**Urinary metabolites (positive ion mode) in malnourished patients after gastroduodenal reconstruction surgery, before fecal microbiota transplantation**

These are morning urine samples from patients who became malnourished after gastric bypass-type gastroduodenal reconstruction, taken before fecal microbiota transplantation. In that procedure, stool microbes from a healthy donor are introduced into the gut to restore a healthier microbial community. All of these patients later responded clinically, with an increase in body mass index. Metabolites were profiled by untargeted reverse-phase LC-MS using positive ionisation, which favours basic and nitrogen-containing compounds.

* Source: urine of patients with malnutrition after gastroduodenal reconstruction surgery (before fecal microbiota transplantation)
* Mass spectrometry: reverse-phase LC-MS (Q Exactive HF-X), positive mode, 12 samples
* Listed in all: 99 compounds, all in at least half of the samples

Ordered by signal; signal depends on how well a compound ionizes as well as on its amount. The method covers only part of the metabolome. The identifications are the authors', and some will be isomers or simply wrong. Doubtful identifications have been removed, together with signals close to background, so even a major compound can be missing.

name	detected_in
Creatinine	12/12
Phenylacetylglutamine	9/12
Hippuric acid	12/12
3-Aminoisobutyric acid	12/12
Dimethylarginine	9/12
Phenylalanine	12/12
Tryptophan	11/12
Creatine	12/12
Pantothenic acid	10/12
Uric acid	9/12
4-Pyridoxic acid	10/12
Pro-Hyp	9/12
Hypoxanthine	11/12
Tyrosine	12/12
Betaine	12/12
Choline	12/12
1-Methyladenosine	9/12
Kynurenic acid	9/12
N2,N2-Dimethylguanosine	9/12
Sebacic acid	12/12
N6-Acetyllysine	9/12
Guanidoacetic acid	11/12
Threonine	12/12
N-Acetylputrescine	12/12
4-Guanidinobutanoic acid	11/12
Urocanic acid	12/12
1-Methylnicotinamide	12/12
3-Methylcrotonylglycine	12/12
CAR 2:0	11/12
Glutamine	12/12
Salicyluric acid	12/12
1-Methylguanosine	9/12
Adenosine	12/12
Histidine	11/12
Homoarginine	10/12
Methionine	11/12
Xanthine	12/12
2-Aminoadipic acid	12/12
Isovalerylglycine	12/12
Citric acid	9/12
N-Methylhistidine	12/12
3-Hydroxyanthranilic acid	12/12
Carnitine	12/12
Imidazoleacetic acid	12/12
N4-Acetylcytidine	9/12
N-Acetylaspartic acid	9/12
N-Acetyllysine	9/12
Citrulline	10/12
N6,N6,N6-Trimethyllysine	9/12
N-Acetylhistidine	10/12
Lysine	12/12
Trigonelline	12/12
Riboflavin	9/12
5-Hydroxyindoleacetic acid	12/12
Indole-3-carboxylic acid	12/12
Indole-3-acetic acid	11/12
N-Acetylleucine	12/12
3-Methylcytidine	9/12
Gly-Pro	11/12
Xanthurenic acid	9/12
Cinnamoylglycine	10/12
N-Acetylglutamic acid	9/12
Vanillic acid	12/12
cAMP	9/12
Xanthosine	9/12
1-Methylxanthine	12/12
N8-Acetylspermidine	9/12
5'-Methylthioadenosine	9/12
2-Furoylglycine	12/12
N-Acetyltryptophan	9/12
N-Acetylcitrulline	10/12
CAR 3:0	11/12
N-Acetylarginine	10/12
N-Acetylhistamine	11/12
Pipecolic acid	12/12
N-Acetylneuraminic acid	11/12
Inosine	9/12
Thiamine	8/12
N-Acetylphenylalanine	12/12
Indolelactic acid	10/12
Spermidine	9/12
cGMP	9/12
Cytidine	9/12
Guanosine	9/12
Kynurenine	9/12
Cortisone	9/12
Ferulic acid	12/12
3-Hydroxyphenylacetic acid	12/12
Carnosine	9/12
Hydrocortisone	9/12
3-Methylxanthine	12/12
Pyridoxal	11/12
Acetaminophen glucuronide	7/12
Theobromine	12/12
Pyridoxine	12/12
CAR 12:0	6/12
Arginine	12/12
Caffeine	9/12
S-Adenosylhomocysteine	6/12

Creatinine dominates, as expected for urine in positive mode, followed by the microbially derived conjugates phenylacetylglutamine and hippuric acid. Further down are modified nucleosides from RNA turnover, such as 1-methyladenosine and N2,N2-dimethylguanosine, and the collagen-derived dipeptide Pro-Hyp. Dietary and drug-derived compounds such as caffeine, theobromine and acetaminophen glucuronide reflect what each patient took in.